Title: PE P-18:0_16:0

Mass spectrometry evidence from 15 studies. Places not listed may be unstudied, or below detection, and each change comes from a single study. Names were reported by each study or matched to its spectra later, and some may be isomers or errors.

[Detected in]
brain (Mus musculus)	2 studies
lung (Canis lupus familiaris)	1 study
lung (Canis lupus familiaris with Toxocara canis)	1 study
HCCLM3 cells (Homo sapiens)	1 study
iPSC-derived brain organoids (Homo sapiens)	1 study
HK-2 cells (Homo sapiens)	1 study
HEC-1-B cells (Homo sapiens)	1 study
cerebral cortex (Homo sapiens)	1 study
liver (Mus musculus)	1 study
skin wound (Mus musculus)	1 study
C2C12 cells (Mus musculus)	1 study
cerebral cortex (Mus musculus)	1 study
colon contents (Mus musculus)	1 study
colon contents (Mus musculus with Trichinella spiralis)	1 study
skeletal muscle satellite cells (Ovis aries)	1 study
blubber (Tursiops truncatus)	1 study

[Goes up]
insulin adipogenic induction vs uninduced — cultured skeletal muscle satellite cells isolated from longissimus dorsi of 1-day-old Hu sheep — 4.3-fold (n=6)